Title: Metabolite changes in Toxoplasma gondii tachyzoites after auxin-induced Kelch13 depletion (LC-MS, room-temperature harvest)

Toxoplasma gondii tachyzoites were grown in human foreskin fibroblasts, then released mechanically and filtered before their metabolites were extracted. In this auxin-inducible degron system, the parental line expresses the plant TIR1 ubiquitin ligase, and auxin triggers rapid degradation of any protein carrying an AID tag. Here Kelch13, a protein at the neck of the micropore that acts as a hub for endocytic uptake of host material, was depleted by auxin and compared with the parental TIR1 line given the same auxin treatment. Parasites were harvested at room temperature.

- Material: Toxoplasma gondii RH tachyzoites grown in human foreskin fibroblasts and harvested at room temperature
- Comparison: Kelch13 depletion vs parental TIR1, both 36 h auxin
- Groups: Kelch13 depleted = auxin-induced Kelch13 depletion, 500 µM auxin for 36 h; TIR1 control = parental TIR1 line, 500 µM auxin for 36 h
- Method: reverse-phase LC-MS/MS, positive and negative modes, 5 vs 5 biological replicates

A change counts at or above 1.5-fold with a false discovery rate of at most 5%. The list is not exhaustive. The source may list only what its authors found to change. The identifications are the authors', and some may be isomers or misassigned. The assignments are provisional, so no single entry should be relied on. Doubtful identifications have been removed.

Of 45 compounds tested, 2 were higher and 2 lower in “Kelch13 depleted” than in “TIR1 control”.

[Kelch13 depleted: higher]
compound,factor,consistent_replicates
FA 26:1,3.1-fold,5/5
1-Methylnicotinamide,2.2-fold,5/5

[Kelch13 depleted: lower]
molecule,factor,consistent_replicates
Dimethylglycine,5.1-fold,5/5
Cer 18:1;O2/16:0,2.6-fold,5/5

Lower ceramide (Cer 18:1;O2/16:0) is consistent with the proposed link between the micropore and ceramide acquisition, and dimethylglycine shows the largest drop. The comparison is between two engineered lines rather than the same line with and without auxin. Purified parasites may still carry some host-cell material.